# PI 18:2_20:4

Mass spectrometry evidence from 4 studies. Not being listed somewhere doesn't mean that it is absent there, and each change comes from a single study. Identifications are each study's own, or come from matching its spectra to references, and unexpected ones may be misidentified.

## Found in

- OVCAR-8 cells (Homo sapiens) | 1 study
- heart (Mus musculus) | 1 study

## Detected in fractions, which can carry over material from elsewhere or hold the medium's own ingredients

- brain, synaptic junctions (Mus musculus) | 1 study

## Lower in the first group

- TOFA (8 h) vs DMSO, in SV40 large T-immortalized mouse embryonic fibroblasts: 1.8-fold (n=3)
- TOFA plus erastin vs erastin alone (8 h), in SV40 large T-immortalized mouse embryonic fibroblasts: 1.6-fold (n=3)